Caecum content metabolome of female Sprague-Dawley rats given Roundup MON 52276 at 175 mg/kg/day glyphosate equivalent versus untreated controls

Female Sprague-Dawley rats drank water containing the glyphosate-based herbicide formulation Roundup MON 52276 for 90 days, dosed at 175 mg/kg body weight per day of glyphosate equivalent. Control rats received plain tap water. Caecum contents were profiled by untargeted liquid chromatography-mass spectrometry. Glyphosate blocks EPSP synthase, an enzyme of the shikimate pathway that bacteria, fungi and plants use to make aromatic amino acids and that mammals lack, so gut microbes are a plausible direct target.

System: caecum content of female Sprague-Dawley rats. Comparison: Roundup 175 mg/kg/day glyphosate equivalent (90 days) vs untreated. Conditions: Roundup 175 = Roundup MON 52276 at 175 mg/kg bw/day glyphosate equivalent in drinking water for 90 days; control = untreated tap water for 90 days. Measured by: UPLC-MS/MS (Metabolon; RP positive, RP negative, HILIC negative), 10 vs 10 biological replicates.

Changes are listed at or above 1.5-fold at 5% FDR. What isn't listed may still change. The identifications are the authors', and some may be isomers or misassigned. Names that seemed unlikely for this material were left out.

Of 672 compounds tested, 1 was higher and none lower in “Roundup 175” than in “control”.

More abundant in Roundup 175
molecule	fold	replicates_agreeing
3-Dehydroshikimic acid	6.5-fold	9/9

3-Dehydroshikimate rose several-fold in the exposed animals. It is an intermediate that lies upstream of EPSP synthase in the shikimate pathway, so its build-up fits inhibition of that enzyme in caecal microbes.